**Combined 2-deoxyglucose and metformin treatment of human UVW glioblastoma cells: negative-mode metabolites**

UVW glioblastoma cells carrying a noradrenaline transporter were treated for 24 h with 2.5 mM 2-deoxyglucose plus 1 mM metformin, or left untreated. The pairing blocks glycolysis (2-deoxyglucose) and mitochondrial respiration (metformin, a complex I inhibitor) together. Metabolites were measured by HILIC LC-MS in negative ion mode.

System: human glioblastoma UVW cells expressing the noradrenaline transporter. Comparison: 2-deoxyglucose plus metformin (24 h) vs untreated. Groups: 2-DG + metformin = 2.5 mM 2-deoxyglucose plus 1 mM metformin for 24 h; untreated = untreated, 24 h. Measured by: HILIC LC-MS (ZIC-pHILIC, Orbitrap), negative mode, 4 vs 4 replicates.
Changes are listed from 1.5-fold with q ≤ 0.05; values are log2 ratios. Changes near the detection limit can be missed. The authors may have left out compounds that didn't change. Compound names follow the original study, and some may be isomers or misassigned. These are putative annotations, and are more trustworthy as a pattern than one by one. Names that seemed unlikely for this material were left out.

Of 9 compounds tested, 3 were higher and 3 lower in “2-DG + metformin” than in “untreated”.

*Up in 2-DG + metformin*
2-Deoxyglucose 6-phosphate: +8.5, 4/4 agree, q=8e-07; Glucose: +3.0, 4/4 agree, q=0.02; Phosphoethanolamine: +2.3, 4/4 agree, q=0.01.

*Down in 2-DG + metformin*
Citric acid: -3.2, 4/4 agree, q=2e-07; Malic acid: -3.1, 4/4 agree, q=0.002; Lactic acid: -1.7, 4/4 agree, q=2e-07.

2-Deoxyglucose 6-phosphate and glucose accumulate, and phosphoethanolamine is also higher. Citrate and malate fall steeply, and lactate, the end product of glycolysis, is lower. The fold for 2-deoxyglucose 6-phosphate is inflated because it is near background in untreated cells.